Fecal metabolites of sham-exposed male C57BL/6 mice (positive-mode LC-MS)

These are feces from adult male C57BL/6 mice used as sham controls in a radiofrequency exposure study. The mice were restrained in plexiglass boxes for one hour a day for 21 days with the 4.9 GHz field generator kept off. Fecal extracts were analysed by untargeted reverse-phase LC-MS in positive ion mode.

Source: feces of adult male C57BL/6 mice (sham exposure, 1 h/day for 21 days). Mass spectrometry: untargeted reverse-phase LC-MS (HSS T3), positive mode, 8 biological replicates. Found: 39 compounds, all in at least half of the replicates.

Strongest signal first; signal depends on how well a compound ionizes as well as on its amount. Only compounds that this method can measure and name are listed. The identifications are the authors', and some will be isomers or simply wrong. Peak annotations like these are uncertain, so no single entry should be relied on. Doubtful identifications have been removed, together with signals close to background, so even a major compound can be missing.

12-Ketolithocholic acid
Glutamic acid
Soyasaponin I
Urobilinogen
Pipecolic acid
LPC 18:0
Isoleucine
5-Hydroxyindoleacetic acid
Pantothenic acid
Creatine
N-Acetylcadaverine
Tyrosine
N-Acetylglutamic acid
Uracil
Citrulline
Leu-Val
4-Pyridoxic acid
Ferulic acid
N1-Acetylspermidine
Pyridoxine
Gly-Pro
Palmitoylethanolamide
Thymine
Urocanic acid
Phe-Pro
Indole-3-carboxaldehyde
Glutamine
Histidine
7-Ketolithocholic acid
Enterolactone
Nicotinamide
Stearoyl ethanolamide
Methionine sulfoxide
Hippuric acid
Spermine
1-Methyladenosine
1-Methylguanine
Phenylpropionylglycine
Trimethylamine N-oxide

12-Ketolithocholic acid, a secondary bile acid that gut bacteria form by oxidizing bile acids, gives the strongest signal. Urobilinogen is likewise a bacterial reduction product of bilirubin. Soyasaponin I and enterolactone come from plant components of the chow and their breakdown by gut microbes.